Wheat spike metabolites 48 hours after deoxynivalenol versus water in near-isogenic line C4

Deoxynivalenol (DON, vomitoxin) is a trichothecene mycotoxin made by Fusarium graminearum. It binds the ribosome and inhibits protein synthesis, and it acts as a virulence factor in Fusarium head blight. Flowering ears of a spring wheat near-isogenic line, C4, which is closely related to the cultivar Remus, had ten central spikelets treated with DON or with water. After 48 hours the treated spikelets, with chaff, florets and rachis, were frozen and profiled for a targeted panel of mostly primary metabolites by GC-MS.

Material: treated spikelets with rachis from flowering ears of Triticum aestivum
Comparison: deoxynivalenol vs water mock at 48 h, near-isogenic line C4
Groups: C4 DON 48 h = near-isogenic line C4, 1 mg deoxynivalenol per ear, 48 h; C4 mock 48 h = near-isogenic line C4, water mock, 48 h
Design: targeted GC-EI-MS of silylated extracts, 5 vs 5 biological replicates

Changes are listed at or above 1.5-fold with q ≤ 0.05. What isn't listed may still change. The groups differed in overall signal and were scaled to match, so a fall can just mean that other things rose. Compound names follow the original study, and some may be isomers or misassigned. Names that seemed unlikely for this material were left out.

Of 45 compounds tested, 13 were higher and 2 lower in “C4 DON 48 h” than in “C4 mock 48 h”.

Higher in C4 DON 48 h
Lysine: 5-fold, q=2e-07
Isoleucine: 4.7-fold, q=2e-07
Tyrosine: 3.4-fold, q=2e-07
Proline: 2.8-fold, q=7e-06
Putrescine: 2.7-fold, q=2e-06
Valine: 2.7-fold, q=2e-06
Phenylalanine: 2.5-fold, q=3e-06
Methionine: 2.4-fold, q=0.0001
Threonine: 2-fold, q=3e-06
Quinic acid: 2-fold, q=2e-05
beta-Alanine: 1.8-fold, q=0.0008
Urea: 1.8-fold, q=0.005
Glutamine: 1.6-fold, q=0.03

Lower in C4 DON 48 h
Fructose 6-phosphate: 1.6-fold, q=0.0004
Fructose: 1.5-fold, q=3e-05

The rises are dominated by free amino acids: branched-chain (isoleucine, valine), aromatic (tyrosine, phenylalanine), lysine, proline, threonine and methionine, together with the polyamine putrescine and with urea. Fructose and fructose 6-phosphate are modestly lower. Because the sample combines chaff, florets and rachis, shifts in tissue proportions could contribute to the levels.